## Plasma metabolites in adults with mild influenza A (negative ion mode)

Blood plasma was collected from adults with laboratory-confirmed influenza A whose illness was classed as mild. Small molecules were extracted by methanol protein precipitation and profiled by untargeted liquid chromatography–mass spectrometry in negative ion mode. The cohort was recruited at a fever clinic and wards in eastern China, so patients may have been taking common medicines such as paracetamol when sampled.

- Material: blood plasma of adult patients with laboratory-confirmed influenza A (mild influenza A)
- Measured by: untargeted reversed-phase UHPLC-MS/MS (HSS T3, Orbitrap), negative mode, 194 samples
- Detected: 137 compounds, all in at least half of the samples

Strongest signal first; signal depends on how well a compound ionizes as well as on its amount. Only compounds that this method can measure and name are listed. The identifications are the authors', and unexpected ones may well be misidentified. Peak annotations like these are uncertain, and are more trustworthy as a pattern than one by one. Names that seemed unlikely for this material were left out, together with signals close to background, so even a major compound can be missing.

Phenol sulfate; LPC 16:0; p-Cresol sulfate; Dehydroepiandrosterone sulfate; LPC 18:0; LPC 18:2; PC 18:0_20:3; Indoxyl sulfate; Uric acid; 3-Methyl-2-oxovaleric acid; Citric acid; LPC 20:4.
PE P-18:0/20:4; Glycodeoxycholic acid; 3-Hydroxybutyric acid; LPE 18:2; LPE 18:0; PC 16:0_18:3; LPE P-18:0; 3-Carboxy-4-methyl-5-pentyl-2-furanpropanoic acid; LPE 20:4; Phenylacetylglutamine; Tryptophan; PC O-18:0/20:4.
SM 18:1;O2/18:0; Glycocholic acid; Aconitic acid; 2-Hydroxybutyric acid; Phenylalanine; LPE 18:1; gamma-Glu-Leu; LPC 20:3; LPE 22:6; PE 16:0_22:6; Docosahexaenoic acid; SM 18:1;O2/20:1.
Cortisone; PE 16:0_20:4; SM 18:1;O2/24:1; Hippuric acid; Indolelactic acid; LPE P-18:1; Hydroxyphenyllactic acid; Glu-Leu; Tyrosine; PC O-16:0/20:3: seen in 193 of 194; LPC 16:1; Cer 18:1;O2/16:0.
LPC O-16:0; PC P-16:0_18:1; Threonic acid; LPC P-16:0; Glucose; Glu-Val; 4-Hydroxyphenyllactic acid; Acetaminophen sulfate; PI 18:0_20:4: seen in 192 of 194; 3-(3-Hydroxyphenyl)propanoic acid; LPI 18:1: seen in 191 of 194; Acetaminophen glucuronide: seen in 192 of 194.
Gluconic acid; LPE 22:5; Tetradecanedioic acid; PE P-18:0/18:2; 2-Oxoadipic acid; LPC 18:3; Glutamic acid; 9,10-DiHOME; Malic acid; Biliverdin; Azelaic acid; N-Acetylphenylalanine.
13-HODE; Succinic acid; 2-Oxoglutaric acid; Adrenic acid; LPC 15:0; LPE 20:3; PE 18:0_20:3; Sebacic acid; Methylmalonic acid; Hexadecanedioic acid; Cer 18:1;O2/24:1: seen in 180 of 194; Androsterone glucuronide.
Theophylline; N-Acetylmethionine; Chenodeoxycholic acid; N-Acetylleucine; Pantothenic acid; 4-Hydroxyphenylacetic acid sulfate: seen in 193 of 194; LPI 16:0; Ascorbic acid: seen in 183 of 194; Suberic acid; N-Acetyltryptophan; 3,7-Dimethyluric acid: seen in 178 of 194; Valine.
CAR 18:1; N-Acetyltyrosine: seen in 193 of 194; Citrulline; Myristoylglycine; Kynurenine; Gly-Pro: seen in 192 of 194; 3-Hydroxy-3-methylglutaric acid; Glutaric acid; Homovanillic acid sulfate; Isovalerylglycine; 1-Methyluric acid; Cer 18:1;O2/20:0: seen in 176 of 194.
N-Acetylneuraminic acid: seen in 150 of 194; Threonine; 7-Methyluric acid; Inosine; Hypoxanthine; 1,3,7-Trimethyluric acid; Indole-3-acetic acid: seen in 182 of 194; Caprylic acid; Xanthosine; Leu-Leu; 4-Acetamidobutanoic acid; Anthranilic acid.
MG 16:0: seen in 187 of 194; 7alpha-Hydroxy-3-oxo-4-cholestenoic acid; Riboflavin: seen in 184 of 194; 4-Hydroxybenzoic acid; 5-Acetylamino-6-amino-3-methyluracil: seen in 174 of 194; Butyric acid; Creatine: seen in 109 of 194; 3,4-Dihydroxyphenylacetic acid; 2-Furoylglycine: seen in 187 of 194; Ser-Leu: seen in 192 of 194; Indole-3-propionic acid: seen in 151 of 194; Gly-Phe: seen in 193 of 194.
Daidzein: seen in 106 of 194; Ala-Leu: seen in 156 of 194; AMP: seen in 98 of 194; Phenylacetylglycine: seen in 185 of 194; Ala-Ile: seen in 160 of 194.

Sulfated compounds that gut microbes and the host make together, such as phenol sulfate, p-cresol sulfate and indoxyl sulfate, lead the list alongside lysophosphatidylcholines and dehydroepiandrosterone sulfate. Acetaminophen sulfate and glucuronide reflect paracetamol use, and methyluric acids come mainly from dietary caffeine, as can theophylline, which is also a respiratory medicine.